Metabolites detected in human blood plasma from lymphoma patients and healthy controls (negative-ion LC-MS)

Blood plasma was collected from newly diagnosed, untreated patients with diffuse large B-cell lymphoma and from healthy controls, and profiled by untargeted reversed-phase LC-MS in negative-ion mode. The study asks how gut microbes shape tryptophan metabolism in this lymphoma, particularly the balance between the bacterial product indole-3-acetic acid and the serotonin precursor 5-hydroxytryptophan. This list pools patients and controls and records only which compounds were identified, not how much of each was present.

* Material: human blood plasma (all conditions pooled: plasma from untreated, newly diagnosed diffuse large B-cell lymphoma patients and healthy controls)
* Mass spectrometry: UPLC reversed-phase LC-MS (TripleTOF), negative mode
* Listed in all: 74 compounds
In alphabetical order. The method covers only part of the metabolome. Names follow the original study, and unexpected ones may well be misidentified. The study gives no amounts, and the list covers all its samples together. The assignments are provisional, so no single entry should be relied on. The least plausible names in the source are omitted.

* 2-Hydroxybutyric acid
* 2-Oxoglutaric acid
* 3-Carboxy-4-methyl-5-pentyl-2-furanpropanoic acid
* 3-Hydroxybutyric acid
* 3-Methoxy-4-hydroxyphenylglycol sulfate
* 4-Acetamidobutanoic acid
* 4-Ethylphenyl sulfate
* 4-Hydroxyphenylacetic acid sulfate
* 4-Pyridoxic acid
* 5-Hydroxyindoleacetic acid
* 9,10-DiHOME
* Arachidonic acid
* Aspartic acid
* Azelaic acid
* Cer 18:1;O2/24:1
* Chenodeoxycholic acid
* Citric acid
* Citrulline
* CMPF
* Cortisol
* Cortisone
* Dehydroepiandrosterone sulfate
* Dodecanedioic acid
* FA 22:5
* gamma-Glu-Ile
* Glutaric acid
* Glyceric acid
* Glycochenodeoxycholic acid
* Glycocholic acid
* Guaiacol sulfate
* Hexadecanedioic acid
* Hydroxyphenyllactic acid
* Indolelactic acid
* Indolylacryloylglycine
* Indoxyl sulfate
* LPC 14:0
* LPC 18:2
* LPC 18:3
* LPC 20:3
* LPC 20:4
* LPC 20:5
* LPC O-16:0
* LPE 18:0
* LPE 18:1
* LPE 18:2
* LPE 22:5
* LPE 22:6
* LPE P-18:0
* Methylsuccinic acid
* N-Acetyltryptophan
* p-Cresol sulfate
* Pantothenic acid
* PC 16:0_20:4
* PC 18:0_20:4
* PC O-16:0p_22:6
* PC P-16:0_22:5
* PE 16:0_18:2
* PE 16:0_22:6
* PE P-16:0/18:2
* PE P-18:0/20:4
* Phenol sulfate
* Phenylacetylglutamine
* Phenylalanine
* Phenyllactic acid
* Pseudouridine
* SM 18:1;O2/18:1
* SM 18:2;O2/24:0
* SM 32:2;O2
* SM 33:1;O2
* SM 34:2;O2
* Threonic acid
* Threonine
* Tryptophan
* Uric acid

Several tryptophan-derived compounds were identified, including tryptophan itself, indolelactic acid, N-acetyltryptophan, 5-hydroxyindoleacetic acid and indoxyl sulfate. Indoxyl sulfate, p-cresol sulfate, phenol sulfate, 4-ethylphenyl sulfate and phenylacetylglutamine are host conjugates of compounds that gut bacteria make from aromatic amino acids. Diet also contributes; guaiacol sulfate and the furan acid CMPF, for example, are thought to derive largely from food.